Title: Targeted central metabolites in wild-type Chlamydomonas reinhardtii cells after 24 h of growth

Wild-type cells of the green alga Chlamydomonas reinhardtii were harvested after 24 h of growth, lyophilized and extracted. A targeted panel of sugar phosphates, organic acids, amino acids, nucleotides and redox cofactors was measured by ion-pair reverse-phase LC-MS/MS in multiple-reaction-monitoring mode. Values were normalized to an internal standard and to the dry weight of the cells.

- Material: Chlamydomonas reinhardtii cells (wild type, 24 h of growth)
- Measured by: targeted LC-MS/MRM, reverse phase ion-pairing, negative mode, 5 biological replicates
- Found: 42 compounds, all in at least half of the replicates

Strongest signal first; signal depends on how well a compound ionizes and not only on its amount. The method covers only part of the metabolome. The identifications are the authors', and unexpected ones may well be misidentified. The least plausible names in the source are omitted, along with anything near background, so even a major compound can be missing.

- Glutamic acid
- Malic acid
- Succinic acid
- Threonine
- 2-Oxoglutaric acid
- Fumaric acid
- Glucose 6-phosphate
- Glutathione disulfide
- Tyrosine
- Serine
- Aspartic acid
- UDP-glucose
- 3-Phosphoglyceric acid
- NAD+
- Asparagine
- Fructose 1,6-bisphosphate
- Mannose 1-phosphate or Glucose 1-phosphate
- Dihydroxyacetone phosphate
- Glucose
- Glutamine
- Phosphoenolpyruvic acid
- ATP
- cis-Aconitic acid
- Histidine
- Leucine or Isoleucine
- Sucrose
- Erythrose 4-phosphate
- Ribose 5-phosphate
- Isocitric acid
- Ribulose 5-phosphate or Xylulose 5-phosphate
- Shikimic acid
- Sedoheptulose 7-phosphate
- Alanine
- Methionine
- ADP-glucose
- NADP+
- Glyceraldehyde 3-phosphate
- Valine
- NADH
- 6-Phosphogluconic acid
- Tryptophan
- Cystine

Glutamate leads the panel, followed by the TCA-cycle acids malate, succinate, 2-oxoglutarate and fumarate, with threonine also high. Signal per compound in multiple-reaction monitoring depends on how well each ionizes, so the order across different compounds is only approximate.